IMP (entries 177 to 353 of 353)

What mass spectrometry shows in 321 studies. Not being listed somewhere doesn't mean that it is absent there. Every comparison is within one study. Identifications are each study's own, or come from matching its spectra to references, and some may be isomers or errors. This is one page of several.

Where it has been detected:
* parietal cortex (Macaca fascicularis) | 1 study
* primary visual cortex (Macaca fascicularis) | 1 study
* colon (Macaca fascicularis) | 1 study
* hemolymph (Macrobrachium rosenbergii) | 1 study
* cultured cells (Mesotaenium endlicherianum) | 1 study
* cecal contents (Mus musculus) | 1 study
* glioblastoma (Mus musculus) | 1 study
* duodenal contents (Mus musculus) | 1 study
* jejunal contents (Mus musculus) | 1 study
* ileal contents (Mus musculus) | 1 study
* colon contents (Mus musculus) | 1 study
* enthesis interstitial fluid (Mus musculus) | 1 study
* sperm (Mus musculus) | 1 study
* blood (Mus musculus) | 1 study
* dorsal skin (Mus musculus) | 1 study
* C2C12 cells (Mus musculus) | 1 study
* femur (Mus musculus) | 1 study
* heart left ventricle (Mus musculus) | 1 study
* RAW264.7 cells (Mus musculus) | 1 study
* hepatocellular carcinoma (Mus musculus) | 1 study
* medial prefrontal cortex (Mus musculus) | 1 study
* BV-2 cells (Mus musculus) | 1 study
* frontal lobe (Mus musculus) | 1 study
* MSIE cells (Mus musculus) | 1 study
* liver tumor (Mus musculus) | 1 study
* subcutaneous adipose tissue (Mus musculus) | 1 study
* intestinal contents (Mus musculus) | 1 study
* intestinal contents (Mus musculus with Escherichia coli) | 1 study
* NIH-3T3 cells (Mus musculus) | 1 study
* lens fiber cells (Mus musculus) | 1 study
* epididymal white adipose tissue (Mus musculus) | 1 study
* visceral white adipose tissue (Mus musculus) | 1 study
* embryonic stem cells (Mus musculus) | 1 study
* prostate (Mus musculus) | 1 study
* fetal serum (Mus musculus) | 1 study
* B cells (Mus musculus) | 1 study
* entorhinal cortex (Mus musculus) | 1 study
* primary visual cortex (Mus musculus) | 1 study
* embryonic fibroblasts (Mus musculus) | 1 study
* peritoneal macrophages (Mus musculus) | 1 study
* striatum (Mus musculus) | 1 study
* bone marrow stromal cells (Mus musculus) | 1 study
* cultured cells (Mycobacterium tuberculosis) | 1 study
* leaf (Nicotiana benthamiana) | 1 study
* cultured cells (Nostoc sp.) | 1 study
* longissimus dorsi muscle (Oryctolagus cuniculus) | 1 study
* abdominal aorta (Oryctolagus cuniculus) | 1 study
* rumen fluid (Ovis aries) | 1 study
* milk (Ovis aries) | 1 study
* rhizome (Paris fargesii) | 1 study
* rhizome (Paris forrestii) | 1 study
* rhizome (Paris polyphylla) | 1 study
* rhizome (Paris polyphylla var. yunnanensis) | 1 study
* cultured cells (Pelagibacterales bacterium LSUCC0261) | 1 study
* gill (Penaeus vannamei) | 1 study
* hepatopancreas (Penaeus vannamei) | 1 study
* mycelium (Penicillium italicum) | 1 study
* fruiting body (Pleurotus geesteranus) | 1 study
* cultured cells (Pseudomonas umsongensis) | 1 study
* colon (Rattus norvegicus) | 1 study
* kidney (Rattus norvegicus) | 1 study
* myocardium (Rattus norvegicus) | 1 study
* CTX TNA2 cells (Rattus norvegicus) | 1 study
* cultured cells (Roseovarius nubinhibens) | 1 study
* cultured cells (Ruegeria pomeroyi) | 1 study
* gill (Scapharca subcrenata) | 1 study
* intestine (Seriola dumerili) | 1 study
* liver (Silurus meridionalis) | 1 study
* leaf (Solanum habrochaites) | 1 study
* glandular trichome (Solanum habrochaites) | 1 study
* leaf (Solanum lycopersicum) | 1 study
* glandular trichome (Solanum lycopersicum) | 1 study
* cultured cells (Staphylococcus aureus) | 1 study
* cultured cells (Streptococcus pneumoniae) | 1 study
* cultured cells (Streptomyces virginiae) | 1 study
* embryo (Strongylocentrotus purpuratus) | 1 study
* cultured cells (Sulfitobacter sp.) | 1 study
* Sertoli cells (Sus scrofa) | 1 study
* cervix (Sus scrofa) | 1 study
* liver (Sus scrofa) | 1 study
* longissimus dorsi muscle (Sus scrofa) | 1 study
* heart (Sus scrofa) | 1 study
* milk (Sus scrofa) | 1 study
* IPEC-J2 cells (Sus scrofa) | 1 study
* IPEC-J2 cells (Sus scrofa with Porcine epidemic diarrhea virus) | 1 study
* IPEC-J2 cells (Sus scrofa with Rotavirus A) | 1 study
* IPEC-J2 cells (Sus scrofa with Rotavirus A with Porcine epidemic diarrhea virus) | 1 study
* cultured cells (Synechococcus sp.) | 1 study
* pupa (Telenomus remus) | 1 study
* cultured cells (Thalassiosira pseudonana) | 1 study
* bloodstream form (Trypanosoma brucei) | 1 study
* epimastigotes (Trypanosoma cruzi) | 1 study
* cultured cells (Yarrowia lipolytica) | 1 study
* enrichment culture (microbial community) | 1 study
* hindgut (microbial community with Bombus terrestris) | 1 study

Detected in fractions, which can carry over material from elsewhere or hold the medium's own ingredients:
* cultured cells, culture medium (Akkermansia muciniphila) | 1 study
* cultured cells, culture medium (Aspergillus fumigatus) | 1 study
* root apoplastic fluid, culture medium (Brassica rapa with Pseudomonas sp.) | 1 study
* duodenum, mucus (Camelus bactrianus) | 1 study
* jejunum, mucus (Camelus bactrianus) | 1 study
* ileum, mucus (Camelus bactrianus) | 1 study
* cultured cells, outer membrane vesicles (Escherichia coli) | 1 study
* red blood cells, erythrocytes (Homo sapiens) | 1 study
* cultured cells, culture medium (Lacticaseibacillus rhamnosus) | 1 study
* cultured cells, outer membrane vesicles (Lactococcus lactis) | 1 study
* cultured cells, culture medium (Limosilactobacillus fermentum) | 1 study
* proximal colon, mucus (Mus musculus) | 1 study
* distal colon, mucus (Mus musculus) | 1 study
* bone marrow-derived macrophages, culture medium (Mus musculus) | 1 study
* seawater, dissolved metabolites (Porites astreoides) | 1 study
* cultured cells, culture medium (Synechococcus elongatus) | 1 study
* seawater, dissolved fraction (microbial community) | 1 study

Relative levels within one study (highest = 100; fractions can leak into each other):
* Homo sapiens: red blood cells 100, blood 60, blood plasma 1

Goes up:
* balloon-injury atherosclerosis vs sham operation, in abdominal aorta of New Zealand white rabbits: 3.5x (n=6)
* nano-granulated zoledronate (24 h) vs PBS, in bone marrow-derived dendritic cells differentiated with GM-CSF from C57BL/6 mice: 5.6x (n=5)
* LPS (4 h) then ATP (30 min) vs unstimulated, wild type, in culture supernatant of mouse bone marrow-derived macrophages: 1.8x (n=8)
* LPS (6 h) vs unstimulated, in bone marrow-derived macrophages from male C57BL/6 mice, differentiated with L929-conditioned medium: 2.3x (n=4)
* Coxsackievirus A6 infection (5 dpi) vs uninfected, in brain of ICR mice: 2.1x (n=6)
* uric acid (6400 µmol/L, 48 h) vs MRS medium alone, in conditioned MRS medium of Lacticaseibacillus rhamnosus M2b cultures: 1.7x (n=6)
* strain KPC2 vs strain AJ218, both in RPMI 1640 medium, in cells of Klebsiella pneumoniae clinical isolate KPC2 vs cells of Klebsiella pneumoniae clinical isolate AJ218: 2.5x (n=6)
* manganese stress vs untreated, in Streptococcus pneumoniae D39 cells grown in chemically defined medium: 1.8x (n=6)
* stationary phase (3 d) vs exponential phase, on glucose, in Escherichia coli K-12 cells grown in shake flasks: 16x (n=3)
* 50 vs 30 days after pollination, in embryos of developing Juglans mandshurica fruit: 14x (n=3)
* 70 vs 30 days after pollination, in embryos of developing Juglans mandshurica fruit: 4.4x (n=3)
* surgically induced reflux esophagitis vs sham surgery, both given saline, in lower esophagus of male Wistar rats: 2.6x (n=6)
* fumin mutant vs iso31 control, in heads of mixed-sex adult Drosophila melanogaster on the iso31 background: 3.5x (n=5)
* 35S::sp-GhJAZ24 transgenic vs wild type, in leaves of Nicotiana benthamiana plants: 4x (n=6)
* Ace2 knockout vs wild type, in liver of C57BL/6J mice: 2x (n=5)
* high-fat high-sucrose diet vs low-fat low-sucrose diet, in liver of C57BL/6 mice: 1.5x (n=8)
* high altitude (4250 m) vs low altitude (2960 m) population, in liver of adult male wild toad-headed lizards (Phrynocephalus vlangalii): 2.1x (n=10)
* postnatal day 56 vs postnatal day 21, vehicle-treated, in liver of C57BL/6 mice: 4.5x (n=6)
* early-stage lung adenocarcinoma tumour vs paired normal adjacent tissue, in resected lung tissue from patients with early-stage lung adenocarcinoma: 9.3x (n=65)
* KMT9α siRNA knockdown vs control siRNA (72 h), in human PC-3M prostate cancer cells: quantified only in KMT9α knockdown (n=6)
* 200 mM NaCl vs water (1 day), in roots of Cucurbita pepo cv. Xinhu 105 seedlings: 1.7x (n=3)
* Lactobacillus crispatus transwell co-culture (48 h) vs no bacteria, in human SiHa cervical cancer cells: 7.7x (n=8)
* acute wound edge day 1 vs unwounded skin, in skin biopsies from the lower leg of older human adults: quantified only in acute wound day 1 (n=13)
* acute wound edge day 7 vs unwounded skin, in skin biopsies from the lower leg of older human adults: quantified only in acute wound day 7 (n=13)
* chronic venous ulcer edge vs unwounded skin, in skin biopsies from the lower leg of older human adults: quantified only in chronic venous ulcer (n=9)
* NAMPT inhibitor FK866 (48 h) vs untreated, in human small cell lung cancer cell lines (87-5, NCI-H209, Lu-139, MS-1): 6.1x (n=4)
* GNE-617 (collected day 4) vs no inhibitor, both on niacin-free diet, in Lu-139 small cell lung carcinoma xenograft tumours grown subcutaneously in NOG mice: 1.6x (n=5)

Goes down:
* Nlrp3 knockout vs wild type, both after LPS then ATP, in culture supernatant of mouse bone marrow-derived macrophages: 2.1x (n=8)
* immune complexes plus LPS vs LPS alone, in bone marrow-derived macrophages from male C57BL/6 mice, differentiated with L929-conditioned medium: 3.3x (n=4)
* postnatal day 56 vs postnatal day 21, vehicle-treated, in mid-brain segment including basal ganglia of C57BL/6 mice: 2.2x (n=6)
* 20 µM resveratrol (4 h) vs untreated, in myotubes differentiated in culture from mouse C2C12 myoblasts: 2.5x (n=3)
* 200 µM resveratrol (4 h) vs untreated, in myotubes differentiated in culture from mouse C2C12 myoblasts: 1.9x (n=3)
* right-sided tubular adenocarcinoma vs normal right colon, in right colon tissue from colorectal cancer patients: 1.7x (n=10)
* pvdA deletion vs wild type, both grown with 2.0 mg/L cadmium, in cells of Pseudomonas umsongensis strain CR14: 2x (n=6)
* ASN2 deletion vs wild type, both 3 h in DMEM, in Candida glabrata cells incubated in DMEM: 3.3x (n=6)
* confrontation culture with fungal pathogen vs KH13 grown alone, in mycelium of Streptomyces strain KH13 (Streptomyces virginiae) scraped from CPDA plates: 2.6x (n=3)
* phosphorus stress vs nutrient replete, in cultured cells of the coccolithophore Gephyrocapsa oceanica RCC1303: 40x (n=3)
* nitrogen stress vs nutrient replete, in cultured cells of the raphidophyte Heterosigma akashiwo CCMP2393: 2.1x (n=3)
* phosphorus stress vs nutrient replete, in cultured cells of the raphidophyte Heterosigma akashiwo CCMP2393: 5.4x (n=3)
* coevolved isolate B4 vs parental strain, in Lactiplantibacillus plantarum cells grown in chemically defined medium with amino acids: 6.4x (n=3)
* spxB mutant vs wild type, in Streptococcus pneumoniae D39 cells grown in chemically defined medium: quantified only in WT untreated (n=6)
* spxB lctO double mutant vs wild type, in Streptococcus pneumoniae D39 cells grown in chemically defined medium: quantified only in WT untreated (n=6)
* fumarate vs glucose as carbon source, in Escherichia coli K-12 cells grown in shake flasks: 2.2x (n=3)
* succinate vs glucose as carbon source, in Escherichia coli K-12 cells grown in shake flasks: 1.7x (n=3)
* 15 min nitrogen starvation vs before starvation, in wild-type Schizosaccharomyces pombe 972 h- cells grown in EMM2 medium: 15x (n=3)
* 3 h UV-B vs control light, at 4 h, in Mesotaenium endlicherianum SAG 12.97 cells grown on solid medium: 1.9x (n=3)
* 3 h UV-B vs control light, at 5 h, in Mesotaenium endlicherianum SAG 12.97 cells grown on solid medium: 2x (n=3)
* 0.2 µM DZNep (4 days) vs DMSO, in human erythroblasts differentiated in culture from cord blood CD34+ cells: 2.2x (n=3)
* quercetin (100 mg/kg, 14 days) vs saline, both with reflux esophagitis, in lower esophagus of male Wistar rats: 1.9x (n=6)
* myocardial ischemia-reperfusion (infarct border zone) vs sham, in left ventricular myocardium of male C57BL/6J mice: 32x (n=8)
* glucose deprivation (14 h) vs high glucose, in human HSC-3 oral squamous cell carcinoma cells: 31x (n=5)
* unilateral ischemia-reperfusion vs sham surgery (day 10), in kidney of adult male C57BL/6 mice: 37x (n=4)
* unilateral ureteral obstruction (14 days) vs sham, Insig1 flox/flox controls, in left kidneys of male C57BL/6J mice: 2.7x (n=5)
* embryonic day 19.5 vs 15.5, in liver of mouse embryos in late gestation: 5.1x (n=6)
* embryonic day 19.5 vs 15.5, in placenta of mouse embryos in late gestation: 2x (n=6)

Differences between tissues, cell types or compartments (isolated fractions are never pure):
* plasma vs whole blood, in Homo sapiens: 60x lower (n=4)
* calyx vs pericarp, in Capsicum annuum: 1.9x lower (n=3)
* ileal vs duodenal Peyer's patches, in Camelus bactrianus mucus: 39x lower (n=6)
* placenta vs pericarp, in Capsicum annuum: 1.7x lower (n=3)
* red blood cells vs plasma, after 10 h fasting, in Homo sapiens: 110x higher (n=4)
* red blood cells vs plasma, in Homo sapiens: 23x higher (n=3)
* red blood cell fraction vs plasma, in Homo sapiens: 110x higher (n=4)
* seed vs pericarp, in Capsicum annuum: 6.1x lower (n=3)
* striatum vs cortex, saline controls, in Rattus norvegicus: 5.5x lower (n=5)